== Compounds annotated in Sangiovese red wines during bottle storage by negative-mode LC-MS ==

Twenty Sangiovese wines from different vineyards in the Montalcino area were vinified separately, bottled, and stored for up to two years either in a controlled wine cellar or in a warmer room meant to resemble domestic conditions, with sampling every six months. All samples were analysed together by reversed-phase liquid chromatography and high-resolution mass spectrometry in negative ion mode. Annotations rely on standards where available and otherwise on accurate mass, fragmentation and database matches. The list covers all wines and storage conditions together.

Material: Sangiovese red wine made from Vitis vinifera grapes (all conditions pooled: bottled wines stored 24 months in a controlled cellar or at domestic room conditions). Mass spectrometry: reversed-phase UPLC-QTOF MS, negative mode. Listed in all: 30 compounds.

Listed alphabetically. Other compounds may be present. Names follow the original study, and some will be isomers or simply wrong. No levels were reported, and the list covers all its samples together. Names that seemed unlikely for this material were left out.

  Caftaric acid
  Catechin
  cis-Resveratrol
  Citramalic acid
  Coutaric acid
  Ellagic acid
  Epicatechin
  Epigallocatechin
  Ethyl gallate
  Fertaric acid
  Gallic acid
  Gallocatechin
  Gluconic acid
  Glucuronic acid
  Isoquercitrin
  Isorhamnetin
  Kaempferol
  Kaempferol 3-glucuronide
  Laricitrin
  Leucine
  Myricetin
  Naringenin
  Polydatin
  Procyanidin B1
  Quercetin
  Quinic acid
  Succinic acid
  Tartaric acid
  Trehalose
  Tyrosine

Negative mode favours acidic compounds, and the list includes the wine organic acids tartaric, succinic, citramalic and quinic acid along with the hydroxycinnamoyl-tartaric esters caftaric, coutaric and fertaric acid that are typical of grape juice and wine. Gallic acid, its ethyl ester and ellagic acid appear alongside flavan-3-ols, flavonols and their glycosides, and the stilbenes cis-resveratrol and polydatin.